4-Ethylcatechol sulfate

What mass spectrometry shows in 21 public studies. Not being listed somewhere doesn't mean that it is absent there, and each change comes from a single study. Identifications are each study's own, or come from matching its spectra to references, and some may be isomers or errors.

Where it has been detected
blood plasma (Homo sapiens) — 8 studies
blood serum (Homo sapiens) — 5 studies
blood serum (Mus musculus) — 5 studies
urine (Homo sapiens) — 2 studies
blood plasma (Mus musculus) — 1 study
fetal serum (Mus musculus) — 1 study
blood serum (Rattus norvegicus) — 1 study
blood serum (Sus scrofa) — 1 study

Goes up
ultra-processed diet vs unprocessed diet (2 weeks each, crossover), in urine (spot and 24-h) of adults in an inpatient feeding trial: 3.3× (n=20)

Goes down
high-fat diet vs standard diet, NQO1 transgenic, in blood serum of adult male C57BL/6J mice: 2× (n=5)
calorie restriction in two meals (fasted overnight) vs ad libitum feeding (not fasted), in blood serum of 87-week-old female C57BL/6J mice: 2× (n=8)